2-Oxobutanoic acid

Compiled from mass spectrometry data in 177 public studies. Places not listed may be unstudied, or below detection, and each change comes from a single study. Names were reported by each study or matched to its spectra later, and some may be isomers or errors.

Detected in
• blood plasma (Homo sapiens) | 16 studies
• feces (Mus musculus) | 16 studies
• blood serum (Homo sapiens) | 13 studies
• feces (Homo sapiens) | 10 studies
• liver (Mus musculus) | 9 studies
• blood serum (Mus musculus) | 9 studies
• cecal contents (Gallus gallus) | 4 studies
• blood (Homo sapiens) | 4 studies
• cecal contents (Mus musculus) | 3 studies
• colon contents (Mus musculus) | 3 studies
• blood serum (Rattus norvegicus) | 3 studies
• rumen fluid (Bos taurus) | 2 studies
• urine (Homo sapiens) | 2 studies
• intestinal contents (Mus musculus) | 2 studies
• blood plasma (Mus musculus) | 2 studies
• liver (Rattus norvegicus) | 2 studies
• feces (Rattus norvegicus) | 2 studies
• immature Sertoli cells (Sus scrofa) | 2 studies
• skin (Ahaetulla prasina) | 1 study
• cultured cells (Alexandrium pacificum) | 1 study
• skin (Anas platyrhynchos) | 1 study
• hemolymph (Bombus terrestris) | 1 study
• midgut (Bombyx mori) | 1 study
• whole larva (Bombyx mori) | 1 study
• lung (Bos grunniens) | 1 study
• feces (Bos taurus) | 1 study
• leaf (Camelina sativa) | 1 study
• cultured cells (Candida glabrata) | 1 study
• blood plasma (Canis lupus familiaris) | 1 study
• rumen fluid (Capra hircus) | 1 study
• feces (Capra hircus) | 1 study
• seed (Chenopodium quinoa) | 1 study
• sperm (Crassostrea gigas) | 1 study
• root (Cucurbita pepo) | 1 study
• hindgut (Cyprinus carpio) | 1 study
• hindgut (Cyprinus carpio with Aeromonas hydrophila) | 1 study
• epidermis (Epinephelus fuscoguttatus x Epinephelus lanceolatus) | 1 study
• blood plasma (Equus caballus) | 1 study
• hepatopancreas (Eriocheir sinensis) | 1 study
• blood serum (Gallus gallus) | 1 study
• cecum (Gallus gallus) | 1 study
• jejunal contents (Gallus gallus) | 1 study
• root (Glycine soja) | 1 study
• liver (Homo sapiens) | 1 study
• T47D cells (Homo sapiens) | 1 study
• HCCLM3 cells (Homo sapiens) | 1 study
• NCI-H2452 cells (Homo sapiens) | 1 study
• vagina (Homo sapiens) | 1 study
• H1792 cells (Homo sapiens) | 1 study
• dried blood spot (Homo sapiens) | 1 study
• left atrial appendage (Homo sapiens) | 1 study
• saliva (Homo sapiens) | 1 study
• synovial fluid (Homo sapiens) | 1 study
• tear fluid (Homo sapiens) | 1 study
• kidney (Homo sapiens) | 1 study
• biliary organoids (Homo sapiens) | 1 study
• HEK293T cells (Homo sapiens) | 1 study
• U-87 MG cells (Homo sapiens) | 1 study
• U-373MG cells (Homo sapiens) | 1 study
• oropharynx (Homo sapiens) | 1 study
• HSC-3 cells (Homo sapiens) | 1 study
• red blood cells (Homo sapiens) | 1 study
• nasal mucus (Homo sapiens) | 1 study
• Jurkat cells (Homo sapiens) | 1 study
• MOLT-16 cells (Homo sapiens) | 1 study
• ascending aorta (Homo sapiens) | 1 study
• anterior insular cortex (Macaca fascicularis) | 1 study
• parietal cortex (Macaca fascicularis) | 1 study
• primary visual cortex (Macaca fascicularis) | 1 study
• feces (Mus musculus with Chlamydia muridarum) | 1 study
• feces (Mus musculus with Rhizopus microsporus) | 1 study
• MC3T3-E1 cells (Mus musculus) | 1 study
• colorectal tumor (Mus musculus) | 1 study
• brain (Mus musculus) | 1 study
• kidney (Mus musculus) | 1 study
• fetal serum (Mus musculus) | 1 study
• heart (Mus musculus) | 1 study
• liver (Oncorhynchus mykiss) | 1 study
• developing grain (Oryza sativa) | 1 study
• leaf (Oryza sativa) | 1 study
• colonic contents (Ovis aries) | 1 study
• longissimus dorsi muscle (Ovis aries) | 1 study
• rumen contents (Ovis aries) | 1 study
• root (Peucedanum praeruptorum) | 1 study
• stem (Peucedanum praeruptorum) | 1 study
• leaf (Peucedanum praeruptorum) | 1 study
• flower (Peucedanum praeruptorum) | 1 study
• fruit (Peucedanum praeruptorum) | 1 study
• root (Prunus mume with Prunus persica) | 1 study
• root (Prunus mume) | 1 study
• colon (Rattus norvegicus) | 1 study
• esophagus (Rattus norvegicus) | 1 study
• cecal contents (Rattus norvegicus) | 1 study
• blood plasma (Rattus norvegicus) | 1 study
• cultured cells (Saccharomyces cerevisiae) | 1 study
• cultured cells (Staphylococcus aureus) | 1 study
• cultured cells (Streptomyces clavuligerus) | 1 study
• blood serum (Sus scrofa) | 1 study
• biceps femoris muscle (Sus scrofa) | 1 study
• blood plasma (Sus scrofa) | 1 study
• cultured cells (Tetraselmis chuii) | 1 study
• fruiting body (Tremella fuciformis) | 1 study
• cane (Vitis vinifera) | 1 study
• cultured cells (Yarrowia lipolytica) | 1 study
• rhizosphere soil (microbial community with Saposhnikovia divaricata) | 1 study
• hindgut (microbial community with Bombus terrestris) | 1 study

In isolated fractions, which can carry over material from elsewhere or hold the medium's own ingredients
• flower, culture medium (Dendrobium officinale) | 1 study
• cultured cells, outer membrane vesicles (Escherichia coli) | 1 study
• culture medium (Escherichia coli) | 1 study
• gastric cancer organoids, culture medium (Homo sapiens) | 1 study
• cultured cells, outer membrane vesicles (Lactococcus lactis) | 1 study
• cultured cells, culture medium (Rhizopus microsporus) | 1 study
• cultured cells, culture medium (Streptomyces sp. HU2014) | 1 study

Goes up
• whole blood of healthy young human volunteers; 34 h vs 10 h fasting: 4.8× (n=4)
• whole blood of healthy young human volunteers; 58 h vs 10 h fasting: 9.6× (n=4)
• blood plasma of healthy young human volunteers; 34 h vs 10 h fasting: 4.5× (n=4)
• blood plasma of healthy young human volunteers; 58 h vs 10 h fasting: 9.7× (n=4)
• serum of mice; gefitinib vs untreated, in NSCLC model: 1.7× (n=8)
• Staphylococcus aureus RN4220 cells grown 5 h in basic medium; adapted citZ mutant vs initial transformant, both carrying pD4-19: 1.5× (n=3)
• leaves of young glasshouse-grown Camelina sativa plants from a diversity panel of accessions; drought (15–20% soil water content) vs well-watered, same accessions: 2.1× (n=34)
• red blood cells separated from blood of healthy young human volunteers; 34 h vs 10 h fasting: 4.5× (n=4)
• red blood cells separated from blood of healthy young human volunteers; 58 h vs 10 h fasting: 7.7× (n=4)

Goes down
• biceps femoris muscle of 75-day-old Hezuo pigs; cold exposure (-15 °C, 5 days) vs room temperature (23 °C): 1.5× (n=6)
• EDTA blood plasma of adults; transplant recipients without GvHD (day 90) vs healthy sibling donors: 1.5× (n=31)
• Candida glabrata cells incubated in DMEM; ASN2 deletion vs wild type, both 3 h in DMEM: 1.6× (n=6)
• colonic and rectal feces of neonatal Wistar rats; sodium butyrate vs saline for 2 weeks, both after hypoxic-ischemic brain damage: 2.3× (n=6)
• Toxoplasma gondii RH tachyzoites grown in human foreskin fibroblasts and harvested at room temperature; Kelch13/EPS15/PPG1 triple knockdown vs parental TIR1, both 36 h auxin: 1.9× (n=5)